Title: Met-Ser

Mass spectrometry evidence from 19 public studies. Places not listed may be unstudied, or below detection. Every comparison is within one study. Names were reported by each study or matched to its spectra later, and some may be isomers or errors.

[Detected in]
• liver (Mus musculus) | 2 studies
• intestinal contents (Acrossocheilus fasciatus) | 1 study
• cultured cells (Alexandrium pacificum) | 1 study
• fruiting body (Auricularia heimuer) | 1 study
• hindgut (Cyprinus carpio) | 1 study
• hindgut (Cyprinus carpio with Aeromonas hydrophila) | 1 study
• intestinal contents (Cyprinus carpio) | 1 study
• cecal contents (Gallus gallus) | 1 study
• AGS cells (Homo sapiens) | 1 study
• feces (Homo sapiens) | 1 study
• feces (Manis javanica with Manis pentadactyla) | 1 study
• intestinal contents (Mus musculus) | 1 study
• gut contents (Mus musculus) | 1 study
• colon contents (Mus musculus) | 1 study
• colon (Rattus norvegicus) | 1 study
• cultured cells (Staphylococcus aureus) | 1 study

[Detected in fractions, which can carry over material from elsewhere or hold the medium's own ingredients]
• cell suspension culture, soluble fraction (Arabidopsis thaliana) | 1 study
• cultured cells, culture medium (Enterococcus faecium) | 1 study
• cultured cells, culture medium (Rhizopus microsporus) | 1 study
• cultured cells, extracellular vesicles (Shewanella oneidensis) | 1 study